TG 58:1

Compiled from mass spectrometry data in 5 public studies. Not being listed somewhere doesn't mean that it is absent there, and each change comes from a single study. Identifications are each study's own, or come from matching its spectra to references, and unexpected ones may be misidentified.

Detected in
* whole body (Anopheles coluzzii with Plasmodium falciparum) | 1 study
* seed (Chenopodium album) | 1 study
* seed (Chenopodium formosanum) | 1 study
* seed (Chenopodium quinoa) | 1 study
* urine (Homo sapiens) | 1 study
* breast milk (Homo sapiens) | 1 study
* blood plasma (Homo sapiens) | 1 study